## TG 66:16

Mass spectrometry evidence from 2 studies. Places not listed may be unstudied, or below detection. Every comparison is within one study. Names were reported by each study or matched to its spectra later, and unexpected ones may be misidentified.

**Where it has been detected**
ovary (Mytilus edulis)  1 study
testis (Mytilus edulis)  1 study
ocean water column (microbial community)  1 study